# Adenosine (entries 1 to 251 of 755)

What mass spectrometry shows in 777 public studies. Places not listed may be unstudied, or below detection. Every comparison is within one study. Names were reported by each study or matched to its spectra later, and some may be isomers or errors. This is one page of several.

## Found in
• feces (Mus musculus); 43 studies
• feces (Homo sapiens); 37 studies
• liver (Mus musculus); 28 studies
• blood serum (Mus musculus); 28 studies
• blood serum (Homo sapiens); 14 studies
• cecal contents (Mus musculus); 14 studies
• blood plasma (Homo sapiens); 13 studies
• urine (Homo sapiens); 12 studies
• brain (Mus musculus); 9 studies
• blood plasma (Mus musculus); 9 studies
• cultured cells (Staphylococcus aureus); 9 studies
• blood (Homo sapiens); 8 studies
• heart (Mus musculus); 8 studies
• rumen fluid (Bos taurus); 7 studies
• cultured cells (Escherichia coli); 7 studies
• colon contents (Mus musculus); 7 studies
• cecal contents (Gallus gallus); 6 studies
• blood serum (Rattus norvegicus); 6 studies
• leaf (Arabidopsis thaliana); 5 studies
• saliva (Homo sapiens); 5 studies
• hippocampus (Mus musculus); 5 studies
• bone marrow-derived macrophages (Mus musculus); 5 studies
• head (Drosophila melanogaster); 4 studies
• colon (Mus musculus); 4 studies
• kidney (Mus musculus); 4 studies
• feces (Rattus norvegicus); 4 studies
• liver (Rattus norvegicus); 4 studies
• cultured cells (Saccharomyces cerevisiae); 4 studies
• cultured cells (Salmonella enterica); 4 studies
• cultured cells (Schizosaccharomyces pombe); 4 studies
• feces (Bos taurus); 3 studies
• milk (Bos taurus); 3 studies
• MDA-MB-231 cells (Homo sapiens); 3 studies
• HepG2 cells (Homo sapiens); 3 studies
• cerebral cortex (Mus musculus); 3 studies
• RAW264.7 cells (Mus musculus); 3 studies
• gastrocnemius muscle (Mus musculus); 3 studies
• cecal contents (Rattus norvegicus); 3 studies
• blood serum (Sus scrofa); 3 studies
• bloodstream form (Trypanosoma brucei); 3 studies
• hindgut (Apis mellifera); 2 studies
• leaf (Arabidopsis thaliana with Pseudomonas syringae); 2 studies
• cultured cells (Bacillus siamensis); 2 studies
• rumen fluid (Bos grunniens); 2 studies
• rectal contents (Bos taurus); 2 studies
• blood serum (Bos taurus); 2 studies
• leaf (Camellia sinensis); 2 studies
• cultured cells (Candida glabrata); 2 studies
• seed (Chenopodium quinoa); 2 studies
• cultured cells (Chlamydomonas reinhardtii); 2 studies
• cultured cells (Chlorella sp.); 2 studies
• intestinal contents (Cyprinus carpio); 2 studies
• larva (Danio rerio); 2 studies
• liver (Eleutheronema tetradactylum); 2 studies
• blood serum (Gallus gallus); 2 studies
• liver (Homo sapiens); 2 studies
• semen (Homo sapiens); 2 studies
• seminal plasma (Homo sapiens); 2 studies
• U2OS cells (Homo sapiens); 2 studies
• A549 cells (Homo sapiens); 2 studies
• AGS cells (Homo sapiens); 2 studies
• cerebrospinal fluid (Homo sapiens); 2 studies
• synovial fluid (Homo sapiens); 2 studies
• breast milk (Homo sapiens); 2 studies
• THP-1 cells (Homo sapiens); 2 studies
• red blood cells (Homo sapiens); 2 studies
• cultured cells (Klebsiella pneumoniae); 2 studies
• cultured cells (Komagataella phaffii); 2 studies
• intestinal contents (Larimichthys crocea); 2 studies
• lung (Mus musculus); 2 studies
• placenta (Mus musculus); 2 studies
• stomach (Mus musculus); 2 studies
• tumor-associated macrophages (Mus musculus); 2 studies
• intestinal contents (Mus musculus); 2 studies
• skeletal muscle (Mus musculus); 2 studies
• quadriceps muscle (Mus musculus); 2 studies
• leaf (Nicotiana tabacum); 2 studies
• liver (Oncorhynchus mykiss); 2 studies
• seed (Oryza sativa); 2 studies
• grain (Oryza sativa); 2 studies
• rumen fluid (Ovis aries); 2 studies
• cultured cells (Pseudomonas aeruginosa); 2 studies
• cultured cells (Pseudomonas putida); 2 studies
• esophagus (Rattus norvegicus); 2 studies
• leaf (Solanum lycopersicum); 2 studies
• fruit (Solanum lycopersicum); 2 studies
• leaf (Solanum tuberosum); 2 studies
• cultured cells (Streptococcus pneumoniae); 2 studies
• immature Sertoli cells (Sus scrofa); 2 studies
• blood plasma (Sus scrofa); 2 studies
• feces (Sus scrofa); 2 studies
• Sertoli cells (Sus scrofa); 2 studies
• cultured cells (Synechococcus sp.); 2 studies
• leaf (Vitis vinifera); 2 studies
• soil (microbial community); 2 studies
• rhizosphere soil (microbial community with Salix matsudana); 2 studies
• cultured cells (Acidithiobacillus ferrooxidans); 1 study
• cultured cells (Acinetobacter baumannii); 1 study
• salivary gland (Aedes aegypti); 1 study
• cultured cells (Aeromonas veronii); 1 study
• skin (Ahaetulla prasina); 1 study
• cultured cells (Alexandrium pacificum); 1 study
• cultured cells (Alexandrium sp.); 1 study
• leaf (Amaranthus caudatus); 1 study
• seed (Amaranthus caudatus); 1 study
• leaf (Amaranthus cruentus); 1 study
• seed (Amaranthus cruentus); 1 study
• leaf (Amaranthus hypochondriacus); 1 study
• seed (Amaranthus hypochondriacus); 1 study
• cultured cells (Amphidinium sp.); 1 study
• jejunal contents (Anas platyrhynchos); 1 study
• skin (Anas platyrhynchos); 1 study
• larva (Anisakis simplex); 1 study
• embryo (Anopheles gambiae); 1 study
• leaf (Arabidopsis lyrata); 1 study
• root (Arabidopsis thaliana); 1 study
• leaf (Arabidopsis thaliana with Botrytis cinerea); 1 study
• whole plant (Arabidopsis thaliana); 1 study
• cell suspension culture (Arabidopsis thaliana); 1 study
• shoot (Arachis hypogaea); 1 study
• mycelium (Aspergillus fumigatus); 1 study
• fruiting body (Auricularia heimuer); 1 study
• grain (Avena sativa); 1 study
• coelomic fluid (Azumapecten farreri); 1 study
• cultured cells (Bacteria); 1 study
• taproot (Beta vulgaris); 1 study
• brain (Bombus terrestris); 1 study
• hemolymph (Bombus terrestris); 1 study
• midgut (Bombyx mori); 1 study
• whole organism (Bombyx mori); 1 study
• Malpighian tubules (Bombyx mori); 1 study
• whole larva (Bombyx mori); 1 study
• lung (Bos grunniens); 1 study
• milk (Bos grunniens); 1 study
• jejunum (Bos grunniens); 1 study
• jejunum (Bos grunniens with Escherichia coli); 1 study
• jejunum (Bos grunniens with Escherichia coli with Pediococcus pentosaceus); 1 study
• liver (Bos taurus); 1 study
• rumen epithelium (Bos taurus); 1 study
• blood plasma (Bos taurus); 1 study
• jejunal contents (Bos taurus); 1 study
• colostrum (Bos taurus); 1 study
• mammary gland (Bos taurus); 1 study
• mammary epithelial cells (Bos taurus); 1 study
• mesophyll cells (Brassica napus); 1 study
• guard cells (Brassica napus); 1 study
• L4/young adult (Caenorhabditis elegans); 1 study
• copepodite (Calanus helgolandicus with Calanus finmarchicus); 1 study
• tea infusion (Camellia sinensis); 1 study
• cultured cells (Candida albicans); 1 study
• cultured cells (Candidatus Fonsibacter ubiquis); 1 study
• ovary (Canis lupus familiaris); 1 study
• blood plasma (Capra hircus); 1 study
• semen (Capra hircus); 1 study
• skeletal muscle (Capra hircus); 1 study
• rumen fluid (Capra hircus); 1 study
• rectal contents (Capra hircus); 1 study
• blood serum (Capra hircus); 1 study
• milk (Capra hircus); 1 study
• feces (Capra hircus); 1 study
• shoot apical meristem (Carica papaya); 1 study
• cultured cells (Caulobacter vibrioides); 1 study
• feces (Cervus elaphus); 1 study
• antler tip mesenchyme (Cervus nippon); 1 study
• cultured cells (Chaetoceros affinis); 1 study
• cultured cells (Chaetoceros sp.); 1 study
• seed (Chenopodium album); 1 study
• leaf (Chimonobambusa quadrangularis); 1 study
• cultured cells (Chlorella); 1 study
• plant-based burger (Cicer arietinum with Beta vulgaris with Daucus carota with Allium cepa with Allium sativum with Avena sativa with Manihot esculenta); 1 study
• fruit pith (Citrus reticulata); 1 study
• pistil (Clematis); 1 study
• cultured cells (Comamonas testosteroni); 1 study
• cultured cells (Coscinodiscus radiatus); 1 study
• cultured cells (Coscinodiscus radiatus with Marinobacter sp. CS1); 1 study
• cultured cells (Coscinodiscus radiatus with Mameliella sp. CS4); 1 study
• sperm (Crassostrea gigas); 1 study
• oocytes (Crassostrea gigas); 1 study
• CHO cells (Cricetulus griseus); 1 study
• needle (Cryptomeria fortunei); 1 study
• leaf (Cucumis sativus); 1 study
• hypocotyl (Cucurbita moschata); 1 study
• hindgut (Cyprinus carpio); 1 study
• hindgut (Cyprinus carpio with Aeromonas hydrophila); 1 study
• mycelium (Cytospora chrysosperma); 1 study
• xylem (Dalbergia odorifera); 1 study
• venom (Dendroaspis polylepis); 1 study
• flower (Dendrobium officinale); 1 study
• tuber (Dioscorea polystachya); 1 study
• cultured cells (Ditylum sp.); 1 study
• carcass (Drosophila melanogaster); 1 study
• whole body (Drosophila melanogaster); 1 study
• muscle (Drosophila melanogaster); 1 study
• cultured cells (Dunaliella sp.); 1 study
• whole organism (Eisenia fetida); 1 study
• brain (Eleutheronema tetradactylum); 1 study
• intestine (Eleutheronema tetradactylum); 1 study
• cultured cells (Emiliania huxleyi); 1 study
• cultured cells (Enterococcus faecalis); 1 study
• epidermis (Epinephelus fuscoguttatus x Epinephelus lanceolatus); 1 study
• milk (Equus asinus); 1 study
• milk (Equus caballus); 1 study
• hepatopancreas (Eriocheir sinensis); 1 study
• cultured cells (Euglena gracilis); 1 study
• feces (Felis catus); 1 study
• fruit (Fragaria x ananassa); 1 study
• fruit (Fragaria × ananassa); 1 study
• mycelium (Fusarium oxysporum); 1 study
• lung (Gallus gallus); 1 study
• lung (Gallus gallus with Avian orthoavulavirus 1); 1 study
• blood plasma (Gallus gallus); 1 study
• blood plasma (Gallus gallus with Mycoplasma synoviae); 1 study
• cecum (Gallus gallus); 1 study
• feces (Gallus gallus); 1 study
• liver (Gallus gallus); 1 study
• subcutaneous adipose tissue (Gallus gallus domesticus); 1 study
• tuber (Gastrodia elata with Heyndrickxia coagulans); 1 study
• cultured cells (Gephyrocapsa oceanica); 1 study
• leaf (Ginkgo biloba); 1 study
• mycelium (Glomerella cingulata); 1 study
• hypocotyl (Glycine max with Rhizoctonia solani); 1 study
• root (Glycine max); 1 study
• tempeh (Glycine max with Rhizopus sp.); 1 study
• cultured cells (Hannaella zeae); 1 study
• HEK293 cells (Homo sapiens); 1 study
• nasal cavity (Homo sapiens); 1 study
• colon (Homo sapiens); 1 study
• HONE-1 cells (Homo sapiens); 1 study
• HL-60 cells (Homo sapiens); 1 study
• T47D cells (Homo sapiens); 1 study
• MT-4 cells (Homo sapiens); 1 study
• myometrium (Homo sapiens); 1 study
• colorectal tumor (Homo sapiens); 1 study
• carotid atherosclerotic plaque (Homo sapiens); 1 study
• NCI-H2452 cells (Homo sapiens); 1 study
• nasal lavage fluid (Homo sapiens); 1 study
• vaginal secretion (Homo sapiens); 1 study
• vagina (Homo sapiens); 1 study
• brain organoids (Homo sapiens); 1 study
• HCT116 cells (Homo sapiens); 1 study
• Huh7 cells (Homo sapiens); 1 study
• H1792 cells (Homo sapiens); 1 study
• colostrum (Homo sapiens); 1 study
• engineered heart tissue (Homo sapiens); 1 study
• dried blood spot (Homo sapiens); 1 study
• stomach (Homo sapiens); 1 study
• diabetic foot ulcer (Homo sapiens with Staphylococcus aureus); 1 study
• THLE-2 cells (Homo sapiens); 1 study
• left atrial appendage (Homo sapiens); 1 study
• SK-OV-3 cells (Homo sapiens); 1 study
• CD14+ monocytes (Homo sapiens); 1 study